# Fatty acids in Candida auris lacking the zinc finger factor BCR1/GFC1, on glycerol

A Candida auris deletion mutant of the gene annotated BCR1, which the study calls GFC1 and which encodes a C2H2 zinc finger transcription factor, was compared with wild type. Both strains were grown on glycerol (YPG) agar. Total fatty acids were measured as methyl esters by targeted GC-MS/MS.

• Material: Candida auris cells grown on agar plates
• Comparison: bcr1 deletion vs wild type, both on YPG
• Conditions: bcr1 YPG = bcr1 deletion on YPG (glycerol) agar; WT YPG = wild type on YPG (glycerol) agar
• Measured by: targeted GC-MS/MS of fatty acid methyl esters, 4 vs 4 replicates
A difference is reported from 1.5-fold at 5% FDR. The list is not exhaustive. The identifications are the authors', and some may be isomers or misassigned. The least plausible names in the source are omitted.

Of 8 compounds tested, 3 were higher and none lower in “bcr1 YPG” than in “WT YPG”.

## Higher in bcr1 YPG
• Linoleic acid | 2.3×, q=0.001
• Palmitoleic acid | 1.9×, q=0.003
• Oleic acid | 1.9×, q=0.009

The three fatty acids listed are all unsaturated: linoleic, palmitoleic and oleic acids, each about twofold higher in the deletion.